PC 15:0_18:2

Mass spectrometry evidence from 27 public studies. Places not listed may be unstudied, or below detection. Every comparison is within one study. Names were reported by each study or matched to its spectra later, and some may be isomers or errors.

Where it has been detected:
- blood serum (Homo sapiens) [8 studies]
- blood serum (Mus musculus) [6 studies]
- liver (Mus musculus) [3 studies]
- blood plasma (Homo sapiens) [2 studies]
- blood plasma (Canis lupus familiaris) [1 study]
- blood serum (Capra hircus) [1 study]
- colorectal tumor (Homo sapiens) [1 study]
- gingiva (Homo sapiens) [1 study]
- colon (Mus musculus) [1 study]
- skin (Mus musculus) [1 study]
- blood serum (Rattus norvegicus) [1 study]

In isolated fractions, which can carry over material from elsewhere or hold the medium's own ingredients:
- flight muscle, mitochondria (Drosophila melanogaster) [1 study]

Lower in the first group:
- co-housed with pet store mice (4 weeks) vs specific pathogen-free, BALB/c — blood serum of BALB/c mice — 3.2× (n=6)
- female vs male, both XY sex chromosomes — liver of mice — 1.6× (n=11)
- female vs male, both XX sex chromosomes — liver of mice — 1.7× (n=10)